Effect of five days of clenbuterol on fasted mouse quadriceps metabolites

Clenbuterol is a selective β2-adrenergic receptor agonist that improves glucose handling in mice, mainly by acting on skeletal muscle through the stimulatory G protein Gs. Young adult male C57BL/6NTac mice received it in their drinking water for five days, or plain water as a control, and quadriceps muscle was collected after an overnight fast.

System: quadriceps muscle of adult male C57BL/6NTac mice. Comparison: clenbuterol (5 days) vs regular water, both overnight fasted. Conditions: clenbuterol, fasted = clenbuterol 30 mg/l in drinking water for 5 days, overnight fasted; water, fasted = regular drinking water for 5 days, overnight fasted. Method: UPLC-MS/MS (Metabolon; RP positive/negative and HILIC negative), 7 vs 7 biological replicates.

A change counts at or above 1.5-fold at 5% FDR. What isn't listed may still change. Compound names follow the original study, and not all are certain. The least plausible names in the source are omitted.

Of 583 compounds tested, 33 were higher and 10 lower in “clenbuterol, fasted” than in “water, fasted”.

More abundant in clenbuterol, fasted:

| Name | Fold change | q |
| --- | --- | --- |
| Putrescine | 19-fold | 0.0007 |
| N-Acetylputrescine | 5.8-fold | 0.005 |
| Nicotinamide riboside | 2.9-fold | 0.009 |
| N1-Acetylspermidine or N8-Acetylspermidine | 2.3-fold | 0.009 |
| 1-Methyl-4-imidazoleacetic acid | 2.3-fold | 0.005 |
| 3-Methylcytidine | 2.3-fold | 0.001 |
| 3-Hydroxyadipic acid (tentative) | 2.2-fold | 0.02 |
| N-Acetylglucosamine 1-phosphate | 2.2-fold | 0.01 |
| 2-Methylcitric acid or Homocitric acid | 2.1-fold | 0.006 |
| 5-Methylthioribose | 2.1-fold | 0.004 |
| CDP-choline | 2-fold | 0.02 |
| S-Methylglutathione | 2-fold | 0.04 |
| 3-Ureidopropionic acid | 2-fold | 0.03 |
| S-(1,2-Dicarboxyethyl)glutathione | 1.8-fold | 0.02 |
| N-Acetyltaurine | 1.8-fold | 0.02 |
| Glycerophosphoglycerol | 1.8-fold | 0.001 |
| Indolelactic acid | 1.8-fold | 0.01 |
| UMP | 1.8-fold | 0.04 |
| Spermidine | 1.8-fold | 0.004 |
| Homostachydrine (tentative) | 1.8-fold | 0.003 |
| 3-Hydroxy-3-methylglutaric acid | 1.6-fold | 0.008 |
| Hypotaurine | 1.6-fold | 0.003 |
| 1-Methyladenosine | 1.6-fold | 0.002 |
| Glycerophosphoethanolamine | 1.6-fold | 0.03 |
| 2-Hydroxybutyric acid or 2-Hydroxyisobutyric acid | 1.6-fold | 0.04 |
| Uracil | 1.6-fold | 0.009 |
| CDP-ethanolamine | 1.6-fold | 0.009 |
| Stachydrine | 1.6-fold | 0.01 |
| Orotidine | 1.6-fold | 0.03 |
| N-Acetylcysteine | 1.5-fold | 0.04 |
| CMP-N-acetylneuraminic acid | 1.5-fold | 0.01 |
| 2-Hydroxyglutaric acid | 1.5-fold | 0.02 |

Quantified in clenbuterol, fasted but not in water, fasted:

| Compound | Replicates detected |
| --- | --- |
| Clenbuterol | 7/7 |

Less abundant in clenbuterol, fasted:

| Name | Fold change | q |
| --- | --- | --- |
| Mannose | 2.4-fold | 0.002 |
| Glucose | 1.7-fold | 0.01 |
| Sarcosine | 1.7-fold | 0.008 |
| Lysine | 1.7-fold | 0.001 |
| Pyruvic acid | 1.6-fold | 0.02 |
| Arginine | 1.6-fold | 0.0006 |
| N-Monomethylarginine | 1.6-fold | 0.02 |
| Fructoselysine | 1.6-fold | 0.003 |
| gamma-Glu-Gly | 1.6-fold | 0.02 |
| PE 16:0_20:4 (tentative) | 1.5-fold | 0.002 |

The strongest rises are in the polyamine pathway: putrescine, N-acetylputrescine, acetylated spermidine, spermidine and 5-methylthioribose, which is derived from the polyamine-synthesis by-product 5'-methylthioadenosine, all increase. Glucose, mannose and pyruvate are lower in treated muscle, which fits the lower blood glucose of clenbuterol-treated mice. Clenbuterol itself was detected only in treated muscle.